# TG 16:0_18:1_20:5

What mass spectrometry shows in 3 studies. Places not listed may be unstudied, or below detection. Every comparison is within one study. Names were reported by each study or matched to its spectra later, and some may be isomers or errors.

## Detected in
* kidney marrow (Danio rerio); 1 study
* liver (Mus musculus); 1 study

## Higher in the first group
* ferrostatin-1 plus IKE vs IKE alone (24 h) [human SU-DHL-6 diffuse large B cell lymphoma cells]: 1.7× (n=3)

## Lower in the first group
* 1 µM IKE vs DMSO (24 h) [human SU-DHL-6 diffuse large B cell lymphoma cells]: 1.7× (n=3)